## Brain metabolite changes after middle cerebral artery occlusion in rats (negative-ion LC-MS)

Ischemic stroke was induced in rats by blocking the middle cerebral artery with an intraluminal filament, which starves much of the striatum and cortex on one side of blood. These animals are compared with sham-operated rats that had the same surgery without occlusion. Brain extracts were profiled by untargeted LC-MS in negative ion mode.

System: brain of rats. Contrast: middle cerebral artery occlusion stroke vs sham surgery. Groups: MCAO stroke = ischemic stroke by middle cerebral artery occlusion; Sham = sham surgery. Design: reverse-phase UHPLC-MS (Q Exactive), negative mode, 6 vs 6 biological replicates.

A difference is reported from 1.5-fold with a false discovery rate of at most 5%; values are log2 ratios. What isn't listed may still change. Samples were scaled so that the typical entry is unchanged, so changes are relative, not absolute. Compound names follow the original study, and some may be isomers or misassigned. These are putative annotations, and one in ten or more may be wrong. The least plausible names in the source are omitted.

Of 50 compounds tested, 4 were higher and 14 lower in “MCAO stroke” than in “Sham”.

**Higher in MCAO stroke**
- CDP	+2.0, 6/6 agree
- 1-Methyladenosine	+1.5, 6/6 agree
- Indoxyl sulfate	+1.1, 6/6 agree
- Cystathionine	+0.8, 6/6 agree

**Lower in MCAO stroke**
- UDP-glucose	-3.1, 6/6 agree
- Guanosine	-2.6, 6/6 agree
- Glutathione disulfide	-2.2, 6/6 agree
- Allantoin	-2.2, 6/6 agree
- CDP-ethanolamine	-2.0, 5/6 agree
- Cysteine-glutathione disulfide	-1.5, 6/6 agree
- Inosine	-1.5, 5/6 agree
- GTP	-1.2, 6/6 agree
- Uridine	-1.1, 6/6 agree
- Hypoxanthine	-0.9, 6/6 agree
- Adenylosuccinic acid	-0.9, 6/6 agree
- Phosphoethanolamine	-0.9, 6/6 agree
- GDP	-0.8, 6/6 agree
- Aspartic acid	-0.8, 6/6 agree

Most of the changes are decreases in nucleotides and their derivatives, including UDP-glucose, GTP, GDP, CDP-ethanolamine, guanosine, inosine, uridine and hypoxanthine. The oxidized glutathione forms, glutathione disulfide and cysteine-glutathione disulfide, are also lower. CDP, 1-methyladenosine, indoxyl sulfate and cystathionine rise; how strongly any of these move depends on how much infarcted tissue the unspecified brain sample contained.